# Metabolites detected in jejunal contents of weaned piglets (positive-ion LC-MS)

Weaned piglets were fed a control diet or one supplemented with polysaccharide 1 from Amomum longiligulare, a ginger-family plant whose polysaccharide is proposed to support growth through effects on the jejunal epithelium and the gut microbiota. Jejunal contents were extracted in cold methanol and analysed by untargeted reverse-phase LC-MS in positive ion mode. Samples from both diets are considered together.

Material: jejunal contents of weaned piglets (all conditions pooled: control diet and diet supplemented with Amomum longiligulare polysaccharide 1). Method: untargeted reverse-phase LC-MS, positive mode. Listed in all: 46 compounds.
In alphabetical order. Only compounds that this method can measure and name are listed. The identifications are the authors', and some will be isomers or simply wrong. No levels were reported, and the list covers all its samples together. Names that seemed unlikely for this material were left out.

  5'-Methylthioadenosine
  6''-Malonylgenistin
  6''-O-Malonyldaidzin
  Agmatine
  Aspartic acid
  Bilirubin
  CAR 16:0
  CAR 3:0
  CAR 4:0
  Carnosine
  Creatine
  Creatinine
  Cystine
  Cytidine
  Daidzein
  Daidzin
  Deoxyadenosine
  GABA
  Genistein
  Glycerophosphocholine
  Guanine
  Guanosine
  Histamine
  Histidine
  Hypoxanthine
  Kynurenic acid
  Kynurenine
  Leucine
  LPC 16:0
  Lysine
  Methionine sulfoxide
  N-Acetylgalactosamine
  N-Acetylneuraminic acid
  Nicotinamide
  Pantothenic acid
  Phenethylamine
  Phenylalanine
  Riboflavin
  Sphinganine
  Sphingosine
  Taurocholic acid
  Threonine
  Thymine
  Tryptamine
  Tryptophan
  Uridine

Soy isoflavones appear both as glycosides (daidzin and its malonyl form, malonylgenistin) and as free aglycones (daidzein, genistein), consistent with soybean components of the feed and their partial breakdown in the gut. Bile constituents such as taurocholic acid and bilirubin are also detected. Amines such as histamine, tryptamine, phenethylamine and agmatine can arise from microbial decarboxylation of amino acids.